**3-Hydroxypropionic acid**

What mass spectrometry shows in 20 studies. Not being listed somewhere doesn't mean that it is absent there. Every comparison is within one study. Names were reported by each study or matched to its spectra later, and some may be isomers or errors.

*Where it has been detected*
  urine (Homo sapiens) — 4 studies
  feces (Homo sapiens) — 3 studies
  leaf (Amaranthus caudatus) — 1 study
  leaf (Amaranthus cruentus) — 1 study
  leaf (Amaranthus hypochondriacus) — 1 study
  larva (Danio rerio) — 1 study
  whole body (Drosophila melanogaster) — 1 study
  head (Drosophila melanogaster) — 1 study
  blood plasma (Equus caballus) — 1 study
  cecal contents (Gallus gallus) — 1 study
  blood plasma (Homo sapiens) — 1 study
  feces (Mus musculus) — 1 study
  urine (Mus musculus) — 1 study
  rumen contents (Ovis aries) — 1 study
  leaf (Pisum sativum) — 1 study
  supragingival dental plaque (microbial community with Homo sapiens) — 1 study

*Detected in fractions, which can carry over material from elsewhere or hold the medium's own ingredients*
  seedling, exudate (Arabidopsis thaliana) — 1 study